== 4-Vinylphenol sulfate ==

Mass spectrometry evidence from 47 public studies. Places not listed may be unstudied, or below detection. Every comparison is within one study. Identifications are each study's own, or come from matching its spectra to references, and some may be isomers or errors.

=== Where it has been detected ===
blood plasma (Homo sapiens)  19 studies
blood serum (Homo sapiens)  8 studies
blood serum (Mus musculus)  8 studies
urine (Homo sapiens)  5 studies
blood plasma (Bos taurus)  1 study
blood serum (Capra hircus)  1 study
colostrum (Homo sapiens)  1 study
breast milk (Homo sapiens)  1 study
skin (Homo sapiens)  1 study
blood plasma (Mus musculus)  1 study
epididymal white adipose tissue (Mus musculus)  1 study
liver (Mus musculus)  1 study
skeletal muscle (Mus musculus)  1 study
visceral white adipose tissue (Mus musculus)  1 study
placenta (Mus musculus)  1 study
fetal serum (Mus musculus)  1 study
heart (Mus musculus)  1 study
blood serum (Rattus norvegicus)  1 study
blood serum (Sus scrofa)  1 study

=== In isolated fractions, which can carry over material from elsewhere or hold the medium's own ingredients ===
urine, extracellular vesicles (Homo sapiens)  1 study

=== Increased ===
ultra-processed diet vs unprocessed diet (2 weeks each, crossover) — fasting blood plasma of adults in an inpatient feeding trial — 6.9x (n=20)
ERRα knockout vs wild type — hearts of 15-week-old male FVB mice — 2.6x (n=8)
ErbB2 knock-in plus ERRα knockout vs wild type — hearts of 15-week-old male FVB mice — 2.6x (n=8)
ultra-processed diet vs unprocessed diet (2 weeks each, crossover) — urine (spot and 24-h) of adults in an inpatient feeding trial — 8.9x (n=20)

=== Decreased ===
transplant recipients at acute GvHD onset vs healthy sibling donors — EDTA blood plasma of adults — 4.6x (n=12)
acute GVHD onset vs no GVHD (day 90), allogeneic stem cell transplant recipients — human EDTA blood plasma from adults in HLA-identical sibling stem cell transplant pairs — 3.2x (n=26)
transplant recipients at acute GVHD onset vs healthy sibling donors — human EDTA blood plasma from adults in HLA-identical sibling stem cell transplant pairs — 4.4x (n=26)
high-fat diet vs standard diet, wild type — blood serum of adult male C57BL/6J mice — 2.9x (n=4)
high-fat diet vs standard diet, NQO1 transgenic — blood serum of adult male C57BL/6J mice — 4x (n=5)
high-fat diet vs standard diet, wild type — liver of adult male C57BL/6J mice — 3.2x (n=5)
high-fat diet vs standard diet, wild type — skeletal muscle of adult male C57BL/6J mice — 2.8x (n=5)
high-fat diet vs standard diet, NQO1 transgenic — skeletal muscle of adult male C57BL/6J mice — 4.2x (n=5)